gamma-Terpinene

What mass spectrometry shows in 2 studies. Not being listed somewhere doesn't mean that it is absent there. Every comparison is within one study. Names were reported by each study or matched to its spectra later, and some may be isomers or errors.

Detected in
- needle (Pinus nigra); 1 study

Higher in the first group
- berry juice of Vitis vinifera table grapes (free and glycoside-bound terpenes combined); EL36 vs EL35 berries, cultivar Xiangfei: quantified only in Xiangfei EL36 (n=3)
- berry juice of Vitis vinifera table grapes (free and glycoside-bound terpenes combined); EL38 (ripe) vs EL35 berries, cultivar Zaomeiguixiang: 1.7x (n=3)